## Metabolite changes in human SiHa cervical cancer cells co-cultured with Lactobacillus crispatus (positive-ion HILIC)

SiHa is an HPV16-positive human cervical squamous carcinoma cell line. The cells were grown for 48 h in transwells whose medium did or did not contain Lactobacillus crispatus, a lactic-acid-producing bacterium that dominates the healthy vaginal microbiota. In this setup the bacteria are separated from the cells by a membrane, so any effect comes through the shared medium, including bacterial consumption of nutrients and secreted products such as lactic acid.

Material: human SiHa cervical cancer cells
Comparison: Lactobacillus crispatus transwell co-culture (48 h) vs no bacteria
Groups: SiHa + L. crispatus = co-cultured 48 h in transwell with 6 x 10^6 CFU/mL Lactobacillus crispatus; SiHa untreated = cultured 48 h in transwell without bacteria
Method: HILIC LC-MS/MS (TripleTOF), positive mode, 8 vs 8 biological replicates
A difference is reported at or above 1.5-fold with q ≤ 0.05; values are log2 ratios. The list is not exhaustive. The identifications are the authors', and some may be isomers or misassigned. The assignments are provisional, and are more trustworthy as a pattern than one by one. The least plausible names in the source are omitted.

Of 40 compounds tested, 8 were higher and 12 lower in “SiHa + L. crispatus” than in “SiHa untreated”.

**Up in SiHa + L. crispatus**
IMP — +2.9, 8/8 agree
CDP-choline — +2.4, 8/8 agree
N1,N8-Diacetylspermidine — +2.0, 8/8 agree
CAR 18:1 — +1.9, 8/8 agree
N1-Acetylspermidine — +1.7, 8/8 agree
Proline — +1.1, 8/8 agree
CAR 16:0 — +0.9, 8/8 agree
GMP — +0.7, 8/8 agree

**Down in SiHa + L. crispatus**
Glutamine — -2.2, 8/8 agree
CAR 5:0 — -1.5, 8/8 agree
CAR 4:0 — -1.4, 7/8 agree
5'-Methylthioadenosine — -1.4, 8/8 agree
S-Adenosylhomocysteine — -1.2, 7/8 agree
Aspartic acid — -1.2, 8/8 agree
1-Methylnicotinamide — -0.9, 8/8 agree
Thiamine — -0.9, 8/8 agree
CDP-ethanolamine — -0.9, 8/8 agree
UDP — -0.8, 8/8 agree
NAD+ — -0.8, 8/8 agree
CAR 3:0 — -0.8, 8/8 agree

IMP and GMP are higher with the bacteria, as are the acetylated polyamines N1-acetylspermidine and N1,N8-diacetylspermidine, while glutamine, aspartate, 5'-methylthioadenosine and S-adenosylhomocysteine are lower. C3–C5 acylcarnitines fall while palmitoyl- and oleoylcarnitine rise. Because the bacteria share the medium with the cells, lower glutamine and other nutrients in the cells may partly reflect bacterial consumption of the medium rather than a cellular response alone.